TG O-50:2

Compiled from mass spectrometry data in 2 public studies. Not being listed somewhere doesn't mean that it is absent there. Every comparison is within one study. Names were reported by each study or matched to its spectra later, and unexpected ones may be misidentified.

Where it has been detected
monocyte-derived macrophages (Homo sapiens with Mycobacterium tuberculosis): 1 study
ovary (Mytilus edulis): 1 study

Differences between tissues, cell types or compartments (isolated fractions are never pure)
Mytilus edulis; ovary vs testis: 11-fold higher (n=43)